Title: Metabolites in jejunal contents of control chickens (positive-mode LC-MS)

Chickens that received no early bacterial transplantation served as controls in a study testing whether giving young birds Ligilactobacillus, a gut lactic acid bacterium, alters growth and fat deposition. Their jejunal contents, a mixture of digesta, bile, mucosal material and microbes, were profiled by untargeted reverse-phase LC-MS/MS in positive ion mode.

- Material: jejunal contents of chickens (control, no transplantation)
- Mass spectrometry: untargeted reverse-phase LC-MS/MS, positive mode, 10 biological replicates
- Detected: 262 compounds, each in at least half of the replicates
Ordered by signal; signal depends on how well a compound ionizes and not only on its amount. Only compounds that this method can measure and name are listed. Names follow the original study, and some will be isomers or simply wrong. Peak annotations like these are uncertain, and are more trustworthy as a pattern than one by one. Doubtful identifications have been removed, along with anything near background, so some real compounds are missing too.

1. LPC 18:0
2. LPC 16:0
3. Isoleucine
4. LPC 18:1
5. SM 16:0;O2/18:1
6. Phenylalanine
7. Tyrosine
8. LPE 18:0
9. LPC 16:1
10. PC 16:0_20:4
11. Creatine
12. LPE 16:0
13. Tryptophan
14. LPE 18:2
15. LPC 18:3
16. Glycerophosphocholine
17. LPE P-16:0
18. LPE P-18:0
19. Glutathione
20. Nicotinamide
21. Betaine
22. gamma-Glu-Phe
23. LPC 22:6
24. Ile-Glu
25. Lysine
26. CAR 16:0
27. CAR 18:1
28. Glutamine
29. His-Leu
30. Taurochenodeoxycholic acid
31. Glu-Gln
32. Soyasaponin I
33. CAR 2:0
34. Palmitamide
35. Leu-Arg
36. gamma-Glu-Cys
37. Leu-Pro
38. LPE 22:6
39. Lys-Leu
40. CAR 18:2
41. Glu-Cys
42. Riboflavin
43. Dimethylarginine
44. Val-Pro
45. gamma-Glu-Val
46. Glu-Trp
47. FAD
48. Glu-Tyr
49. Phytosphingosine
50. Daidzein
51. Histidine
52. Biliverdin
53. Hypoxanthine
54. Spermidine
55. Glu-Ala
56. Sphingosine
57. Uracil
58. Genistein
59. Pro-Ala
60. Pro-Ile
61. Glu-Arg
62. His-Ile
63. gamma-Glu-Glu
64. CAR 3:0
65. CAR 16:1
66. Gly-Ile
67. Gly-Tyr
68. Asn-Glu
69. Carnitine
70. Pro-Phe
71. Pro-Gly
72. Asp-Val
73. Trp-Gly
74. S-Adenosylhomocysteine
75. Leu-Phe
76. Cysteine
77. N2-Acetyllysine
78. Leu-Glu
79. Lys-Ile
80. Asp-Leu
81. N-Acetylneuraminic acid
82. His-Phe
83. Arg-Glu
84. Argininosuccinic acid
85. Pro-Thr
86. N6-Acetyllysine
87. Pro-Asp
88. Ser-Leu
89. Citrulline
90. Val-Leu
91. Pro-Gln
92. His-Gly
93. Thr-Glu
94. Sphinganine
95. Ala-Leu
96. Asn-Lys
97. Thr-Leu
98. Taurolithocholic acid
99. Arg-Phe
100. NAD+
101. Cytosine
102. Phe-His
103. 1-Methylguanosine
104. Phe-Ala
105. Leu-Val
106. Asn-Phe
107. Ala-Tyr
108. Trp-Glu
109. Gly-Met
110. Asn-Leu
111. Leu-Gly
112. Asparagine
113. LPE O-16:0
114. Cys-Gly
115. Tyr-Leu
116. Asn-Trp
117. GMP
118. Phe-Lys
119. His-Val
120. Pro-Trp
121. Pro-Ser
122. Ile-Arg
123. Val-Val
124. Gly-Val
125. Leu-Ala
126. Asn-Ile
127. His-Trp
128. Cystine
129. His-Glu
130. Glu-Leu
131. Arg-Pro
132. 5'-Methylthioadenosine
133. Thr-Val
134. Trp-Ile
135. Tyr-Lys
136. Gln-Ile
137. Phe-Asp
138. FMN
139. Ser-His
140. Thr-Tyr
141. Pro-Met
142. Palmitoylethanolamide
143. Ser-Tyr
144. Phe-Arg
145. Leu-Asp
146. Ser-Ile
147. Asn-Tyr
148. Asn-Val
149. His-Ala
150. Lys-Ser
151. Ala-Met
152. Tyr-Val
153. CAR 4:0
154. Ala-Val
155. Phe-Phe
156. MG 18:2
157. N-Acetylglucosamine
158. Trp-Asp
159. Ile-Tyr
160. Ser-Trp
161. Ile-Asn
162. CAR 14:0
163. Pro-Arg
164. Trp-Leu
165. Arg-Tyr
166. Val-Trp
167. Pro-Lys
168. Asn-His
169. 1-Methyladenosine
170. Lys-Ala
171. Lys-Lys
172. His-Thr
173. dGMP
174. Thr-Trp
175. Histamine
176. Lys-Val
177. Ala-Trp
178. Lumichrome
179. 2-Methylbutyrylcarnitine
180. Gly-Thr
181. Ile-Trp
182. Phe-Trp
183. Phe-Ile
184. Asp-Ile
185. Stearoyl ethanolamide
186. Asn-Thr
187. His-Tyr
188. His-His
189. Val-Arg
190. Val-His
191. 5-Hydroxyindoleacetic acid
192. 1-Methylguanine
193. Tyr-Phe
194. Tyr-Asp
195. Gly-Arg
196. Gln-Phe
197. Phe-Met
198. Met-Pro
199. Trp-Ala
200. Asp-Arg
201. Met-Ala
202. Glu-Phe
203. Gln-Met
204. Arg-Ala
205. Picolinic acid
206. Lys-Thr
207. CMP
208. Trp-Val
209. Phe-Asn
210. Glu-Lys
211. His-Met
212. Tyr-Met
213. CAR 6:0
214. N1-Acetylspermidine
215. 6''-Malonylgenistin
216. Gln-Trp
217. Gln-Asn
218. His-Gln
219. Lys-Gln
220. Trp-Trp
221. Anserine
222. Trp-Phe
223. 2-Oxobutanoic acid
224. Thr-Thr
225. Thr-Ser
226. MG 18:1
227. Thr-Gln
228. Trp-Thr
229. Cyclo(Pro-Val)
230. Acetoacetic acid
231. Trp-Gln
232. Asp-Gly
233. Thymidine
234. Ala-Ala
235. Genistin
236. Trp-Asn
237. Cadaverine
238. Glycitin
239. cis-Vaccenic acid
240. Cyclo(Gly-Pro)
241. Asp-His
242. Cyclo(Leu-Pro)
243. Asp-Trp
244. Tyr-His
245. Ser-Gly
246. Cyclo(Ile-Pro)
247. Ala-Gln
248. Tyr-Arg
249. CAR 8:0
250. Indolelactic acid
251. Gln-Gln
252. Pyridoxine
253. Ala-Arg
254. Lys-Met
255. Indole-3-carboxylic acid
256. 6''-O-Malonyldaidzin
257. Trp-His
258. CAR 10:0
259. Thr-Arg
260. Glycohyocholic acid
261. Ornithine
262. Tryptamine

Lysophosphatidylcholines dominate, with LPC 18:0 and LPC 16:0 far ahead of everything else, as expected from phospholipid digestion. Free isoleucine and aromatic amino acids and many dipeptides follow, alongside a series of acylcarnitines. Soy-derived compounds such as soyasaponin I, daidzein, genistein and their glycosides most likely come from soybean meal in the feed.